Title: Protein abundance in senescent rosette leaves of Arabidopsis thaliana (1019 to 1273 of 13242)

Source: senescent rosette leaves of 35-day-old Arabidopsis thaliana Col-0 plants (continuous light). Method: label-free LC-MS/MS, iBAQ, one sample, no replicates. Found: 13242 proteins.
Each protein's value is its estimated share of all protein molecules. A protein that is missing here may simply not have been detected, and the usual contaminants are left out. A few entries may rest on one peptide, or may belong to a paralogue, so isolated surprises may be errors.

Photosystem II repair protein PSB27-H1, chloroplastic (PSB27-1): 190 ppm; Small ribosomal subunit protein eS24z (RPS24A): 180 ppm; Probable beta-D-xylosidase 7 (BXL7): 180 ppm; Uncharacterized GPI-anchored protein At5g19240 (At5g19240): 180 ppm; Probable protein phosphatase 2C 39 (At3g15260): 180 ppm; Glycoside hydrolase family 19 catalytic domain-containing protein (At4g01700): 180 ppm; GDP-mannose 3,5-epimerase (At5g28840): 180 ppm; Biotin carboxylase, chloroplastic (CAC2): 180 ppm; Heat shock protein 90-5, chloroplastic (HSP90-5): 180 ppm; Small ribosomal subunit protein eS10x (RPS10C): 180 ppm; Chorismate synthase, chloroplastic (EMB1144): 180 ppm; Purple acid phosphatase 10 (PAP10): 180 ppm; Arginine biosynthesis bifunctional protein ArgJ, chloroplastic (At2g37500): 180 ppm.
Protein CURVATURE THYLAKOID 1B, chloroplastic (CURT1B): 180 ppm; Beta-hexosaminidase 3 (HEXO3): 180 ppm; Xylose isomerase (XYLA): 180 ppm; Phosphoglucomutase, chloroplastic (PGMP): 180 ppm; Phragmoplastin DRP1A (DRP1A): 180 ppm; Enoyl-[acyl-carrier-protein] reductase [NADH], chloroplastic (MOD1): 180 ppm; Alpha/beta-Hydrolases superfamily protein (At3g47560): 180 ppm; Prohibitin-6, mitochondrial (PHB6): 180 ppm; Expansin-A11 (EXPA11): 180 ppm; Glycerol kinase (GLPK): 180 ppm; Peroxidase 21 (PER21): 180 ppm; Cytokinin riboside 5'-monophosphate phosphoribohydrolase LOG8 (LOG8): 180 ppm; AT1G70770: 180 ppm.
Eukaryotic translation initiation factor 3 subunit F (TIF3F1): 180 ppm; L-ascorbate peroxidase T, chloroplastic (APXT): 180 ppm; Alpha-mannosidase At3g26720 (At3g26720): 180 ppm; Coatomer subunit delta (At5g05010): 180 ppm; Protease Do-like 8, chloroplastic (DEGP8): 180 ppm; 10 kDa chaperonin 2, chloroplastic (CPN10-2): 180 ppm; Proteasome subunit beta type-3-A (PBC1): 180 ppm; SOUL-1: 180 ppm; Thylakoid lumenal 17.4 kDa protein, chloroplastic (TL17): 180 ppm; 26S proteasome regulatory subunit 6B homolog (RPT3): 180 ppm; Beta-amylase 3, chloroplastic (BAM3): 180 ppm; EMB1241: 180 ppm; Peptidyl-prolyl cis-trans isomerase FKBP15-1 (FKBP15-1): 180 ppm.
Alanine--glyoxylate aminotransferase 2 homolog 1, mitochondrial (AGT2): 180 ppm; Acetyl-coenzyme A synthetase, chloroplastic/glyoxysomal (ACS): 170 ppm; Peroxidase 39 (PER39): 170 ppm; S-adenosylmethionine synthase 2 (SAM2): 170 ppm; L-ascorbate oxidase (At5g21105): 170 ppm; T-complex protein 1 subunit beta (CCT2): 170 ppm; ATP-dependent zinc metalloprotease FTSH 8, chloroplastic (FTSH8): 170 ppm; Electron transfer flavoprotein subunit alpha, mitochondrial (ETFA): 170 ppm; At1g18720/F6A14_17 (At1g18720): 170 ppm; Small ribosomal subunit protein uS10y (RPS20B): 170 ppm; Photosystem I reaction center subunit V, chloroplastic (PSAG): 170 ppm; Ureidoglycolate hydrolase (UAH): 170 ppm; Glyceraldehyde-3-phosphate dehydrogenase GAPA2, chloroplastic (GAPA2): 170 ppm.
Probable aldo-keto reductase 4 (At1g60710): 170 ppm; Outer envelope pore protein 24B, chloroplastic (OEP24B): 170 ppm; Peroxisomal acyl-coenzyme A oxidase 1 (ACX1): 170 ppm; AT3G07480: 170 ppm; Probable NADH dehydrogenase [ubiquinone] 1 alpha subcomplex subunit 12 (At3g03100): 170 ppm; Sucrose-phosphate synthase 1 (SPS1): 170 ppm; T-complex protein 1 subunit gamma (CCT3): 170 ppm; DNA damage-repair/toleration protein DRT102 (DRT102): 170 ppm; Small ubiquitin-related modifier 1 (SUMO1): 170 ppm; Dihydropyrimidinase (PYD2): 170 ppm; Protein RETICULATA-RELATED 4, chloroplastic (RER4): 170 ppm; Photosystem I reaction center subunit psaK, chloroplastic (PSAK): 170 ppm; Proteasome subunit beta type-5-A (PBE1): 170 ppm.
Pyridoxal kinase (PK): 170 ppm; Ubiquitin receptor RAD23d (RAD23D): 170 ppm; Violaxanthin de-epoxidase, chloroplastic (VDE1): 170 ppm; T-complex protein 1 subunit delta (CCT4): 170 ppm; Eukaryotic translation initiation factor 6-2 (EIF6-2): 170 ppm; Threonine synthase 1, chloroplastic (TS1): 170 ppm; Asparagine--tRNA ligase, cytoplasmic 1 (SYNC1): 170 ppm; NAD(P)-binding domain-containing protein (At5g10730): 170 ppm; Ferredoxin-thioredoxin reductase catalytic chain, chloroplastic (FTRC): 170 ppm; Cellulose synthase-like protein E1 (CSLE1): 170 ppm; Glycine-rich RNA-binding protein 5, mitochondrial (RBG5): 170 ppm; ATP-dependent 6-phosphofructokinase 5, chloroplastic (PFK5): 170 ppm; S-alkyl-thiohydroximate lyase SUR1 (SUR1): 170 ppm.
Mitochondrial Rho GTPase 1 (MIRO1): 170 ppm; Cysteine sulfinate desulfinase/cysteine desulfurase and related enzymes (At2g43945): 170 ppm; Ribosomal RNA small subunit methyltransferase G (At2g45990): 170 ppm; Methylenetetrahydrofolate reductase (NADH) 2 (MTHFR2): 170 ppm; Patellin-3 (PATL3): 170 ppm; Adenylosuccinate synthetase, chloroplastic (PURA): 170 ppm; Cytochrome P450 83A1 (CYP83A1): 170 ppm; Phosphoenolpyruvate/phosphate translocator 1, chloroplastic (PPT1): 170 ppm; Homoserine kinase (HSK): 170 ppm; Beta-amylase 5 (BAM5): 170 ppm; Subtilisin-like protease SBT4.1 (SBT4.1): 170 ppm; NADH dehydrogenase [ubiquinone] iron-sulfur protein 3 (NAD9): 170 ppm; Fumarate hydratase 2 (FUM2): 170 ppm.
Uricase (At2g26230): 170 ppm; Chlorophyll a-b binding protein CP29.3, chloroplastic (LHCB4.3): 170 ppm; Peptidyl-prolyl cis-trans isomerase CYP19-3 (CYP19-3): 160 ppm; Small nuclear ribonucleoprotein SmD1b (SMD1B): 160 ppm; Aspartate--tRNA ligase 2, cytoplasmic (IBI1): 160 ppm; Plant/protein (At3g61870): 160 ppm; 3-oxoacyl-[acyl-carrier-protein] reductase, chloroplastic (At1g24360): 160 ppm; Protein THYLAKOID FORMATION 1, chloroplastic (THF1): 160 ppm; Probable small nuclear ribonucleoprotein F (At4g30220): 160 ppm; (S)-ureidoglycine aminohydrolase cupin domain-containing protein (At4g10300): 160 ppm; T-complex protein 1 subunit theta (CCT8): 160 ppm; soluble epoxide hydrolase (At3g51000): 160 ppm; (thale cress) hypothetical protein (At5g64400): 160 ppm.
AT5G62350: 160 ppm; Flavonol 3-O-glucosyltransferase (UGT78D2): 160 ppm; 3-hydroxyacyl-[acyl-carrier-protein] dehydratase (At2g22230): 160 ppm; 3-ketoacyl-CoA thiolase 5, peroxisomal (KAT5): 160 ppm; Large ribosomal subunit protein uL2cz/uL2cy (rpl2-A): 160 ppm; DEAD-box ATP-dependent RNA helicase 38 (RH38): 160 ppm; Glutathione S-transferase F12 (GSTF12): 160 ppm; Uncharacterized protein At3g47070 (At3g47070): 160 ppm; Protein yippee-like At4g27740 (At4g27740): 160 ppm; Membrane steroid-binding protein 1 (MSBP1): 160 ppm; 26S proteasome regulatory subunit 10B homolog A (RPT4A): 160 ppm; Galactokinase (GAL1): 160 ppm; Ornithine aminotransferase, mitochondrial (DELTA-OAT): 160 ppm.
Cytochrome B5 isoform C (CYTB5-C): 160 ppm; Serine carboxypeptidase-like 46 (SCPL46): 160 ppm; Aldose 1-epimerase (At3g17940): 160 ppm; Small ribosomal subunit protein uS17x (RPS11C): 160 ppm; Calcium-dependent protein kinase 3 (CPK3): 160 ppm; NADH dehydrogenase [ubiquinone] iron-sulfur protein 7, mitochondrial (At5g11770): 160 ppm; Peroxidase 50 (PER50): 160 ppm; Heat shock 70 kDa protein 7, chloroplastic (HSP70-7): 160 ppm; Protein BTR1 (BTR1): 160 ppm; Bifunctional protein FolD 4, chloroplastic (FOLD4): 160 ppm; Cysteine proteinase inhibitor 6 (CYS6): 160 ppm; Fructose-bisphosphate aldolase 5, cytosolic (FBA5): 160 ppm; Cytochrome P450 89A9 (CYP89A9): 160 ppm.
Probable quinone oxidoreductase (At5g61510): 160 ppm; Small ribosomal subunit protein eS25y (RPS25B): 160 ppm; RNA-binding protein CP31B, chloroplastic (CP31B): 160 ppm; Transmembrane emp24 domain-containing protein p24beta3 (At3g22845): 160 ppm; (thale cress) hypothetical protein (At1g68300): 160 ppm; L-galactono-1,4-lactone dehydrogenase, mitochondrial (GLDH): 160 ppm; Small ribosomal subunit protein uS12y (RPS23B): 160 ppm; Aspartyl protease family protein At5g10770 (At5g10770): 160 ppm; Reticulon-like protein B1 (RTNLB1): 160 ppm; Protein EARLY-RESPONSIVE TO DEHYDRATION 7, chloroplastic (ERD7): 160 ppm; Glutaredoxin-C1 (GRXC1): 160 ppm; glucose-6-phosphate 1-epimerase (At5g57330): 160 ppm; 4-hydroxyphenylpyruvate dioxygenase (HPD): 160 ppm.
Peptide methionine sulfoxide reductase A4, chloroplastic (MSR4): 160 ppm; 26S proteasome regulatory subunit 6A homolog B (RPT5B): 160 ppm; Polyprotein of EF-Ts, chloroplastic (PETs): 160 ppm; Probable cysteine protease RD21B (RD21B): 160 ppm; (thale cress) hypothetical protein (At5g04830): 160 ppm; Class V chitinase (ChiC): 160 ppm; CASP-like protein 1D1 (At4g15610): 160 ppm; Probable pectate lyase 22 (At5g63180): 160 ppm; Geranylgeranyl diphosphate reductase, chloroplastic (CHLP): 160 ppm; Organellar oligopeptidase A, chloroplastic/mitochondrial (OOP): 160 ppm; Acetate/butyrate--CoA ligase AAE7, peroxisomal (AAE7): 160 ppm; E3 ubiquitin-protein ligase (At1g33490): 160 ppm; Large ribosomal subunit protein uL4z (RPL4A): 150 ppm.
Uncharacterized protein At4g19880 (At4g19880): 150 ppm; Peptidyl-prolyl cis-trans isomerase CYP37, chloroplastic (CYP37): 150 ppm; Eukaryotic translation initiation factor 3 subunit K (TIF3K1): 150 ppm; Alpha-glucan phosphorylase 1 (PHS1): 150 ppm; Monooxygenase 2 (MO2): 150 ppm; Bifunctional monothiol glutaredoxin-S16, chloroplastic (GRXS16): 150 ppm; AT3g15090/K15M2_24 (At3g15090): 150 ppm; Chaperone protein ClpB3, chloroplastic (CLPB3): 150 ppm; Clathrin light chain 3 (At3g51890): 150 ppm; Eukaryotic translation initiation factor 5A-3 (ELF5A-3): 150 ppm; Mitochondrial adenine nucleotide transporter ADNT1 (ADNT1): 150 ppm; T-complex protein 1 subunit eta (CCT7): 150 ppm; Serine--tRNA ligase, cytoplasmic (At5g27470): 150 ppm.
LS1-like protein (At3g51660): 150 ppm; ATP-dependent Clp protease proteolytic subunit 6, chloroplastic (CLPP6): 150 ppm; Tocopherol O-methyltransferase, chloroplastic (VTE4): 150 ppm; Protein TIC110, chloroplastic (TIC110): 150 ppm; Thioredoxin-like fold domain-containing protein (At1g76020): 150 ppm; PsbP domain-containing protein 1, chloroplastic (PPD1): 150 ppm; Glycine dehydrogenase (decarboxylating) 2, mitochondrial (GLDP2): 150 ppm; Long chain acyl-CoA synthetase 6, peroxisomal (LACS6): 150 ppm; AT5G63620: 150 ppm; Nodulin / glutamate-ammonia ligase-like protein (At3g53180): 150 ppm; T-complex protein 1 subunit zeta 2 (CCT6B): 150 ppm; Protein SGT1 homolog B (SGT1B): 150 ppm; Polyadenylate-binding protein RBP45C (RBP45C): 150 ppm.
Chaperonin CPN60-like 1, mitochondrial (At2g33210): 150 ppm; Probable pectinesterase/pectinesterase inhibitor 44 (PME44): 150 ppm; Sodium/calcium exchanger NCL (NCL): 150 ppm; N-carbamoylputrescine amidase (CPA): 150 ppm; AT5g66420/K1F13_7 (At5g66420): 150 ppm; Large ribosomal subunit protein eL32y (RPL32B): 150 ppm; Dicarboxylate transporter 1, chloroplastic (DIT1): 150 ppm; Adenylate kinase 5, chloroplastic (At5g35170): 150 ppm; Probable desiccation-related protein LEA14 (LEA14): 150 ppm; Galactolipid galactosyltransferase SFR2, chloroplastic (SFR2): 150 ppm; Peptidyl-prolyl cis-trans isomerase FKBP15-2 (FKBP15-2): 150 ppm; Omega-amidase, chloroplastic (NLP3): 150 ppm; Small ribosomal subunit protein cS22 (PSRP2): 150 ppm.
Protein C2-DOMAIN ABA-RELATED 7 (CAR7): 150 ppm; Selenoprotein O (At5g13030): 150 ppm; Dicarboxylate transporter 2.1, chloroplastic (DIT2-1): 150 ppm; Cytochrome c oxidase subunit 5b-1, mitochondrial (COX5B-1): 150 ppm; Cytosolic sulfotransferase 17 (SOT17): 150 ppm; Jacalin-related lectin 5 (JAL5): 150 ppm; Uncharacterized protein (At5g64250): 150 ppm; Protein LPA3 (LPA3): 150 ppm; Peptidyl-prolyl cis-trans isomerase FKBP13, chloroplastic (FKBP13): 150 ppm; Leucine--tRNA ligase, cytoplasmic (At1g09620): 150 ppm; Probable nucleoredoxin 1 (At1g60420): 150 ppm; Bet v I/Major latex protein domain-containing protein (At1g14940): 150 ppm; Oxaloacetate tautomerase FAHD1, mitochondrial (FAHD1): 150 ppm.
Protein TRIGALACTOSYLDIACYLGLYCEROL 2, chloroplastic (TGD2): 150 ppm; Protein DJ-1 homolog D (DJ1D): 150 ppm; Flotillin-like protein 1 (FLOT1): 150 ppm; Probable proteasome inhibitor (At3g53970): 150 ppm; Aminoaldehyde dehydrogenase ALDH10A9, peroxisomal (ALDH10A9): 150 ppm; 14-3-3-like protein GF14 chi (GRF1): 150 ppm; Nudix hydrolase 3 (NUDT3): 150 ppm; Non-specific lipid transfer protein GPI-anchored 6 (LTPG6): 150 ppm; Citrate synthase 2, peroxisomal (CSY2): 150 ppm; 26S proteasome non-ATPase regulatory subunit 8 homolog A (RPN12A): 150 ppm; Coumaroyl-CoA:anthocyanidin 3-O-glucoside-6''-O-coumaroyltransferase 1 (3AT1): 150 ppm; Transmembrane emp24 domain-containing protein p24beta2 (At3g07680): 150 ppm; Selenium-binding protein 1 (SBP1): 150 ppm.
Initiation factor 4F subunit (DUF1350) (At3g43540): 150 ppm; AT3G07720: 140 ppm; T-complex protein 1 subunit alpha (CCT1): 140 ppm; D-glycerate 3-kinase, chloroplastic (GLYK): 140 ppm; Ankyrin repeat domain-containing protein 2A (AKR2A): 140 ppm; Chloroplastic ATP-dependent Clp protease proteolytic subunit 1 (clpP1): 140 ppm; (thale cress) hypothetical protein (At4g29480): 140 ppm; At1g75300 (At1g75300): 140 ppm; Ubiquitin-conjugating enzyme E2 36 (UBC36): 140 ppm; Large ribosomal subunit protein uL29z (RPL35A): 140 ppm; Probable hydroxyacylglutathione hydrolase 2, chloroplastic (GLX2-4): 140 ppm; Alpha/beta-Hydrolases superfamily protein (At4g17470): 140 ppm; Fatty-acid-binding protein 1 (FAP1): 140 ppm.
Large ribosomal subunit protein uL14c (rpl14): 140 ppm; Nucleic acid-binding, OB-fold-like protein (At2g40660): 140 ppm; Prolyl endopeptidase (At1g50380): 140 ppm; Fe(3+)-Zn(2+) purple acid phosphatase 12 (PAP12): 140 ppm; Glutathione gamma-glutamylcysteinyltransferase 1 (PCS1): 140 ppm; Aspartyl protease AED1 (AED1): 140 ppm; Light-regulated protein 1, chloroplastic (LIR1): 140 ppm; Trans-cinnamate 4-monooxygenase (CYP73A5): 140 ppm; AT3g27570/MMJ24_12 (At3g27570): 140 ppm; Protein FATTY ACID EXPORT 2, chloroplastic (FAX2): 140 ppm; Universal stress protein PHOS34 (PHOS34): 140 ppm; Protein TOC75-3, chloroplastic (TOC75-3): 140 ppm; Peptide methionine sulfoxide reductase B3 (MSRB3): 140 ppm.
Small ribosomal subunit protein bS1c (RPS1): 140 ppm; Bifunctional dTDP-4-dehydrorhamnose 3,5-epimerase/dTDP-4-dehydrorhamnose reductase (NRS/ER): 140 ppm; Mannose-1-phosphate guanylyltransferase 1 (CYT1): 140 ppm; Photosynthetic NDH subunit of lumenal location 4, chloroplastic (PNSL4): 140 ppm; Tropinone reductase homolog At1g07440 (At1g07440): 140 ppm; Peptidyl-prolyl cis-trans isomerase Pin1 (PIN1): 140 ppm; ATP-citrate synthase beta chain protein 2 (ACLB-2): 140 ppm; Acyl-CoA-binding domain-containing protein 6 (ACBP6): 140 ppm.